# PE 20:4_22:6

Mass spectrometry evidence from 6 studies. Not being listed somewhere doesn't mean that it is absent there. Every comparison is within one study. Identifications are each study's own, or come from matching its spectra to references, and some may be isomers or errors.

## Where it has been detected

heart (Mus musculus) — 2 studies
brain (Mus musculus) — 2 studies
retina (Mus musculus) — 1 study

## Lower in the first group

human SU-DHL-6 diffuse large B cell lymphoma cells | 1 µM IKE vs DMSO (24 h) | 1.7x (n=3)